**Negative-mode LC-MS metabolite survey of mouse blood plasma in an MPTP Parkinson's disease and exercise study**

Plasma was collected by cardiac puncture from ICR mice that were controls, mice given MPTP to model Parkinson's disease, or MPTP mice given long-term aerobic exercise, and its small molecules were surveyed by untargeted LC-MS in negative ion mode. MPTP is converted in the brain to a toxin that destroys dopamine-producing neurons, reproducing the motor and cognitive features of Parkinson's disease. The study asked whether exercise acts through the gut microbiota, so plasma metabolites linked to microbial activity are of particular interest.

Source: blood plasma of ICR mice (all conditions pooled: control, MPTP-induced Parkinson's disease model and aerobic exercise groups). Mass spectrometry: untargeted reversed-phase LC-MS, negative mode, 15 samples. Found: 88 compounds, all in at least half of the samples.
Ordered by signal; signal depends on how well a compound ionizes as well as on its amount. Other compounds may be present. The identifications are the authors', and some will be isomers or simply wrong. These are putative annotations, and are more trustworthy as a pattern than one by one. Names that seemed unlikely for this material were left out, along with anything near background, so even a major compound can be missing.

- LPC 18:2
- LPC 18:0
- Docosahexaenoic acid
- Arachidonic acid
- LPE 18:0
- LPC 16:0
- Palmitic acid
- LPC 20:4
- LPC 22:6
- Indoxyl sulfate
- Citric acid
- Ketoleucine
- LPE 20:4
- LPE 18:2
- Uric acid
- Stearic acid
- Taurine
- Malic acid
- FA 22:5
- 3-Hydroxybutyric acid
- LPE 22:6
- Hexanoylglycine
- LPC 20:5
- FA 20:1
- LPC 17:0
- Threonic acid
- 2-Oxoglutaric acid
- Dihomo-gamma-linolenic acid
- LPC 14:0
- Cholic acid
- Fructose
- Adrenic acid
- LPC O-16:0
- FA 20:2
- 9,10-DiHOME
- LPC 20:2
- Isovalerylglycine
- LPE 20:5
- 4-Hydroxyphenyllactic acid
- Phenylacetylglycine
- N-Acetyltryptophan
- N-Acetylphenylalanine
- LPI 20:4
- 2-Hydroxybutyric acid
- gamma-Glu-Leu
- Glycerol 3-phosphate
- 2-Oxoadipic acid
- Isobutyrylglycine
- Allantoin
- LPE 16:0
- Pantothenic acid
- Gluconic acid
- Fumaric acid
- 2-Hydroxy-3-methylbutyric acid
- LPC 20:0
- Phenyllactic acid
- N-Acetylmethionine
- Ascorbic acid
- LPE 18:1
- Ornithine
- Citrulline
- 5-Hydroxyindoleacetic acid
- Taurochenodeoxycholic acid
- N-Lactoyl-phenylalanine
- Inositol
- Arginine
- Daidzein
- Tetradecanedioic acid
- LPC 22:4
- Nonadecanoic acid
- Uridine
- Indoleacrylic acid
- LPE 22:4
- Histidine
- Xanthosine
- N-Acetylglutamic acid
- Pseudouridine
- Tauroursodeoxycholic acid
- gamma-Glu-Met
- LPE 16:1
- Inosine
- 7-Ketolithocholic acid
- Glyceric acid
- Chenodeoxycholic acid
- 2-Methylguanosine
- LPE 14:0
- 4-Pyridoxic acid
- Lithocholic acid

Lysophosphatidylcholines and long-chain polyunsaturated fatty acids such as docosahexaenoic and arachidonic acid lead the list, with TCA-cycle acids, uric acid and taurine also prominent. Indoxyl sulfate, formed by the liver from indole made by gut bacteria from tryptophan, ranks high. The soy isoflavone daidzein is also detected and most likely comes from the chow.